Title: Metabolites identified in pig caecal contents by reversed-phase LC-MS in negative ion mode

Caecal contents were collected from domestic pigs in two feeding trials, one testing a mannan-type dietary fibre and one on protein digestibility. The material was extracted in cold aqueous methanol and profiled by untargeted reversed-phase liquid chromatography–mass spectrometry in negative ion mode. The caecum is a main site of microbial fermentation in the pig, so its contents mix diet residues, host secretions such as bile, and products of gut bacteria.

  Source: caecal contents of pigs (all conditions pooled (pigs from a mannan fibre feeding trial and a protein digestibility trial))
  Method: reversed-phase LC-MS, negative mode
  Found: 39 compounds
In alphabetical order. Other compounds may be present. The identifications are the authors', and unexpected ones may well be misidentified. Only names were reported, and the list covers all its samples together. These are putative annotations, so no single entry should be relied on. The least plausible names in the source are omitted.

  2,3-Dihydroxybenzoic acid
  2-Hydroxybutyric acid
  2-Hydroxyisocaproic acid
  2-Isopropylmalic acid
  3-(2-Hydroxyphenyl)propanoic acid
  3-Hydroxybenzoic acid
  3-Hydroxyisovaleric acid
  4-Hydroxybenzoic acid
  4-Hydroxyphenyllactic acid
  6-Hydroxynicotinic acid
  7-Ketochenodeoxycholic acid
  Adipic acid
  Dihydrocaffeic acid
  Docosahexaenoic acid
  Dodecanedioic acid
  Enterodiol
  Enterolactone
  FA 18:2
  Gentisic acid
  Glycochenodeoxycholic acid
  Glycoursodeoxycholic acid
  Hydroxypalmitic acid
  Indole-3-carboxaldehyde
  Indoxyl sulfate
  Lithocholic acid
  LPC 14:0
  LPE 14:0
  LPE 16:0
  LPE 16:1
  Methyladipic acid
  Oxindole-3-acetic acid
  p-Cresol sulfate
  PE 16:0_18:2
  Sebacic acid
  Suberic acid
  Sulfolithocholylglycine
  Tauroursodeoxycholic acid
  Ursocholic acid
  Ursodeoxycholic acid

The list combines conjugated bile acids such as glycochenodeoxycholic and tauroursodeoxycholic acid with bacterially modified ones such as lithocholic and 7-ketochenodeoxycholic acid. Several entries are typical microbial products of dietary plant compounds, including the enterolignans enterodiol and enterolactone and phenolic acids such as dihydrocaffeic acid. Names are pooled across both trials and all diets, and carry no amounts.